== CL 18:1_18:1_18:1_18:2 ==

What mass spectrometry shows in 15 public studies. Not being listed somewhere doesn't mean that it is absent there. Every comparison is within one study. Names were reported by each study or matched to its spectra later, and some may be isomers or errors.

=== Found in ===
liver (Mus musculus): 2 studies
brain (Mus musculus): 2 studies
cultured cells (Candida albicans): 1 study
breast cancer xenograft (Homo sapiens with Mus musculus): 1 study
breast cancer xenograft (Homo sapiens with Mus musculus with Gallus gallus): 1 study
cancer-associated adipocytes (Mus musculus): 1 study
heart (Mus musculus): 1 study
spleen B cells (Mus musculus): 1 study
inguinal white adipose tissue (Mus musculus): 1 study
colon (Mus musculus): 1 study
hepatocytes (Mus musculus): 1 study
cerebral cortex (Mus musculus): 1 study
retina (Mus musculus): 1 study
skeletal muscle satellite cells (Ovis aries): 1 study

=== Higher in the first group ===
interscapular brown adipose tissue of mice; high-MUFA diet vs low-fat diet, both at room temperature: 1.6x (n=5)
interscapular brown adipose tissue of mice; high-MUFA diet vs low-fat diet, both under cold exposure with calorie restriction: 1.5x (n=5)